HexCer 18:1;O2/22:1

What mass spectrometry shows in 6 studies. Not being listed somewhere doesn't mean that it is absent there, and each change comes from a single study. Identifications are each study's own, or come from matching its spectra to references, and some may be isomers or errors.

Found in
- HEK293T cells (Homo sapiens) [1 study]
- cerebral cortex (Homo sapiens) [1 study]
- blood serum (Mus musculus) [1 study]
- EO771 cells (Mus musculus) [1 study]
- milk (Mus musculus) [1 study]
- brain (Mus musculus) [1 study]

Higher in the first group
- palmitoleic acid (5 µM, 2 days) vs DMSO — mouse EO771 breast cancer cells — 11x (n=3)